# PRODH knockdown versus control shRNA in primed human H9 embryonic stem cells: positive-mode metabolites

Proline dehydrogenase (PRODH) is a mitochondrial enzyme that oxidizes proline to pyrroline-5-carboxylate, feeding electrons into the respiratory chain. In human embryonic stem cells it is expressed highly in the naive state but at low levels in the primed state. Contrary to its usual role as a source of electrons and reactive oxygen species, this study found that knocking down PRODH in naive cells increased oxidative phosphorylation and ROS, whereas knockdown had little effect on primed cells. Primed H9 cells in mTeSR1 medium were given a lentiviral shRNA against PRODH or a scrambled control shRNA, and their metabolites were compared by untargeted positive-mode LC-MS.

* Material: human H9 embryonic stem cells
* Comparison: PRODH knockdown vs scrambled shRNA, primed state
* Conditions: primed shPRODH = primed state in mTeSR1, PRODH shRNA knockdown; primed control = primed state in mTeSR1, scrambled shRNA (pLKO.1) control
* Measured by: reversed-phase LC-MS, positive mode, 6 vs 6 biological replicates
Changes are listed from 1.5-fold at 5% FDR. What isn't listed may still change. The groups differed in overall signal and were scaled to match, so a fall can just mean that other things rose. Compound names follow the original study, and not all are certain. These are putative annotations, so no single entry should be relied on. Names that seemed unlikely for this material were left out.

Of 101 compounds compared, 9 were higher and 1 lower in “primed shPRODH” than in “primed control”.

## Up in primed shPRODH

| molecule | fold change | replicates agreeing |
| --- | --- | --- |
| Adenosine | 2.5x | 6/6 |
| 6-Phosphogluconic acid | 2.2x | 6/6 |
| Creatine | 2x | 6/6 |
| Glutathione | 2x | 6/6 |
| Pantothenic acid | 1.9x | 6/6 |
| S-Lactoylglutathione | 1.9x | 6/6 |
| LPC P-18:0 | 1.8x | 6/6 |
| LPC O-16:0 | 1.6x | 6/6 |
| LPC P-16:0 | 1.6x | 6/6 |

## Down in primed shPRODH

| metabolite | fold change | replicates agreeing |
| --- | --- | --- |
| 2-Methylbutyrylcarnitine | 2.8x | 6/6 |

Glutathione, S-lactoylglutathione and 6-phosphogluconic acid rise together, hinting at greater glutathione and pentose-phosphate activity, while ether-linked lysophosphatidylcholines also increase and 2-methylbutyrylcarnitine falls. Because PRODH is expressed at low levels in primed cells and a single shRNA was used, some of these differences could reflect off-target or transduction effects rather than loss of PRODH itself. The six replicates per group are separate cultures of one cell line, not cells from different individuals.